Lipids detected in pooled normal human serum by negative-mode reversed-phase LC–ion mobility–MS

A commercial pool of serum from healthy human donors was extracted with a miniaturized dichloromethane–methanol–salt biphasic method. The extract was separated by reversed-phase chromatography and analysed by trapped ion mobility time-of-flight mass spectrometry with parallel accumulation–serial fragmentation. Lipids were annotated from accurate mass, isotope pattern, retention time, collision cross-section and MS/MS spectra. Annotations are putative species-level assignments. Negative ionization favours acidic and anionic lipids such as free fatty acids, phosphatidylinositols and bile acids, and it also detects phosphatidylcholines as adducts.

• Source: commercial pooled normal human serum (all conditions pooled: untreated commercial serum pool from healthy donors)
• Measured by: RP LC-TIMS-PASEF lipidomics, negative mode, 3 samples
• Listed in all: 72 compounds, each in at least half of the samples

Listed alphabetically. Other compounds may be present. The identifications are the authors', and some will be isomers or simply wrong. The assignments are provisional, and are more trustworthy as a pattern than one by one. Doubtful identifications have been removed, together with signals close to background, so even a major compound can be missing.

• Arachidic acid
• Behenic acid
• Cer 36:1;O2
• Cer 38:1;O2
• Cer 40:2;O2
• FA 18:3
• FA 20:1
• FA 20:3
• FA 20:4
• FA 20:5
• FA 22:1
• FA 22:5
• FA 24:1
• Lignoceric acid
• LPC 14:0
• LPC 16:0
• LPC 18:0
• LPC 18:1
• LPC 18:3
• LPC 20:3
• LPC 22:4
• LPC O-18:1
• LPE 16:0
• LPE 18:0
• LPE 18:1
• LPE 20:4
• Myristic acid
• PC 15:0_16:0
• PC 15:0_18:2
• PC 16:0_16:1
• PC 16:0_18:0
• PC 16:0_18:2
• PC 16:0_20:3
• PC 17:0_18:1
• PC 18:0_18:2
• PC 18:0_18:3
• PC 18:0_20:3
• PC 18:1_18:2
• PC 18:1_20:3
• PC 18:1_20:4
• PC 30:0
• PC 33:1
• PC 35:2
• PC 36:4
• PC 40:5
• PC 40:6
• PC O-34:1
• PC O-34:2
• PC O-34:3
• PC O-36:4
• PC O-36:5
• PC O-38:4
• PC O-38:6
• PE 16:0_18:1
• PE 16:0_20:4
• PE 18:0_18:2
• PE 18:0_20:3
• PE 18:0_22:5
• PE 18:1_18:2
• PE 38:5
• PE O-34:2
• PE O-38:5
• Pentadecanoic acid
• PI 16:0_18:2
• PI 18:0_20:4
• PI 36:2
• PI 38:4
• SM 38:1;O2
• ST 24:1;O3
• ST 24:1;O4
• ST 24:1;O4;Tau
• Stearic acid

Negative mode captures free fatty acids here, including saturated species from myristic to lignoceric acid and polyunsaturated species such as FA 20:4, 20:5 and 22:5, along with several phosphatidylinositols. Bile acids also appear, among them a taurine conjugate (ST 24:1;O4;Tau). The material is a single commercial pool, and the three replicates are repeat analyses of that one pool, so the list describes a pooled serum lipid profile and not differences between people.